4-Methylcatechol sulfate

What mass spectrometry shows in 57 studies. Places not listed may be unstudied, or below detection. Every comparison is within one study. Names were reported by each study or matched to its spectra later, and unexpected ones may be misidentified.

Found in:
blood plasma (Homo sapiens) — 16 studies
blood serum (Mus musculus) — 9 studies
blood serum (Homo sapiens) — 7 studies
urine (Homo sapiens) — 3 studies
liver (Mus musculus) — 3 studies
breast milk (Homo sapiens) — 2 studies
blood plasma (Mus musculus) — 2 studies
blood serum (Rattus norvegicus) — 2 studies
milk (Bos taurus) — 1 study
blood plasma (Capra hircus) — 1 study
blood serum (Capra hircus) — 1 study
feces (Felis catus) — 1 study
saliva (Homo sapiens) — 1 study
colostrum (Homo sapiens) — 1 study
bronchial epithelial lining fluid (Homo sapiens) — 1 study
sputum (Homo sapiens) — 1 study
feces (Homo sapiens) — 1 study
skin (Homo sapiens) — 1 study
patient-derived xenograft tumor (Homo sapiens with Mus musculus) — 1 study
meconium (Homo sapiens) — 1 study
pancreas (Homo sapiens) — 1 study
cecal contents (Mus musculus) — 1 study
gastrocnemius muscle (Mus musculus) — 1 study
lung (Mus musculus) — 1 study
prostate (Mus musculus) — 1 study
placenta (Mus musculus) — 1 study
fetal serum (Mus musculus) — 1 study
heart (Mus musculus) — 1 study
blood serum (Sus scrofa) — 1 study

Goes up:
natural bodybuilders vs untrained men, at rest, in venous blood serum of healthy adult men: 120× (n=7)
Charles River (hyperparasitemia-susceptible) vs Jackson (resistant) vendor mice, in blood serum of 7-week-old female C57BL/6 mice: 2.7× (n=6)

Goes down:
ultra-processed diet vs unprocessed diet (2 weeks each, crossover), in fasting blood plasma of adults in an inpatient feeding trial: 3.4× (n=20)
transplant recipients at acute GVHD onset vs healthy sibling donors, in human EDTA blood plasma from adults in HLA-identical sibling stem cell transplant pairs: 12× (n=26)
8 h time-restricted feeding (fasted overnight) vs ad libitum feeding (not fasted), in blood serum of 87-week-old female C57BL/6J mice: 1.8× (n=7)
high-fat diet vs control diet, both wild type, in dorsolateral prostate lobes of 24-week-old FVB mice: 3.8× (n=6)
Hi-MYC vs wild type, both on control diet, in dorsolateral prostate lobes of 24-week-old FVB mice: 4.9× (n=6)
chronic venous ulcer edge vs unwounded skin, in skin biopsies from the lower leg of older human adults: 1.5× (n=9)
ultra-processed diet vs unprocessed diet (2 weeks each, crossover), in urine (spot and 24-h) of adults in an inpatient feeding trial: 1.6× (n=20)